**Tunicamycin-induced lipid changes in shoots of Arabidopsis ire1a ire1b double mutant seedlings**

Arabidopsis seedlings lacking both IRE1A and IRE1B were grown for 14 days on 100 ng/ml tunicamycin or on DMSO alone, and their shoots were profiled for apolar lipids by reversed-phase LC-MS/MS in positive mode. The mutant combines the SALK_002316 and GABI_638B07 alleles. IRE1 proteins are ER stress sensors that splice bZIP60 mRNA and degrade other mRNAs during the unfolded protein response. Mutants lacking both are hypersensitive to tunicamycin, which inhibits N-linked glycosylation in the ER.

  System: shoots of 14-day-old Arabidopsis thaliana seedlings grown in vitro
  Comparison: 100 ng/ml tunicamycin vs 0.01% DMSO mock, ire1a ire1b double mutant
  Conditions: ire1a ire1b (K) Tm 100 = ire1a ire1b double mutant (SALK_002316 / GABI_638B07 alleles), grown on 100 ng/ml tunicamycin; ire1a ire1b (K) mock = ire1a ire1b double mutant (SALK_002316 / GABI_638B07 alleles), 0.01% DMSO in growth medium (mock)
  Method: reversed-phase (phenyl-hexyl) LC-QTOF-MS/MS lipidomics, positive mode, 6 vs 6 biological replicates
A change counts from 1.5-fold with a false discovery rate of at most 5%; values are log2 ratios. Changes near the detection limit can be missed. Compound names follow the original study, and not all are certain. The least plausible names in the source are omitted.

Of 102 compounds tested, 17 were higher and 9 lower in “ire1a ire1b (K) Tm 100” than in “ire1a ire1b (K) mock”.

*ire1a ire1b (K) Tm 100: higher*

| metabolite | log2 ratio | replicates agreeing |
| --- | --- | --- |
| TG 18:2_18:2_20:1 | +3.9 | 6/6 |
| TG 18:1_20:1_22:1 | +3.8 | 6/6 |
| TG 18:1_20:1_20:1 | +3.4 | 6/6 |
| TG 18:1_18:1_20:1 | +3.4 | 6/6 |
| TG 18:1_18:2_20:1 | +3.2 | 6/6 |
| TG 16:0_18:1_20:1 | +3.2 | 6/6 |
| TG 18:2_20:1_20:1 | +3.1 | 6/6 |
| TG 16:0_18:2_20:1 | +3.0 | 6/6 |
| TG 18:2_18:3_20:1 | +2.8 | 6/6 |
| TG 18:3_18:3_20:1 | +2.1 | 6/6 |
| TG 16:0_18:1_18:2 | +1.4 | 6/6 |
| TG 16:0_16:0_18:1 | +1.3 | 6/6 |
| LPC 18:1 | +1.2 | 6/6 |
| TG 16:0_16:0_18:2 | +0.8 | 6/6 |
| Cer 18:1;O3/26:0;O | +0.7 | 6/6 |
| TG 16:0_16:0_18:3 | +0.6 | 6/6 |
| Cer 18:1;O3/22:0;O | +0.6 | 6/6 |

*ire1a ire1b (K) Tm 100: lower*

| metabolite | log2 ratio | replicates agreeing |
| --- | --- | --- |
| SE 29:1/16:0 | -1.3 | 6/6 |
| HexCer 18:1;O3/22:0;O | -1.1 | 6/6 |
| SQDG 16:0_18:3 | -1.0 | 6/6 |
| DGDG 18:1_18:3 | -0.8 | 6/6 |
| MG 18:3 | -0.7 | 6/6 |
| SE 28:1/18:2 | -0.7 | 6/6 |
| MG 18:2 | -0.7 | 6/6 |
| DGDG 16:0_18:1 | -0.7 | 6/6 |
| DGDG 18:2_18:3 | -0.6 | 6/6 |

Triacylglycerols containing eicosenoic acid (20:1) rise up to about fifteen-fold. This fatty acid typifies seed storage oil, so the rise points to strong retention of reserve oil in these severely stressed seedlings. Several galactolipids, a sulfolipid and a hexosylceramide fall. Because the double mutant grows poorly on tunicamycin, part of the shift may reflect arrested development rather than a direct change in lipid metabolism.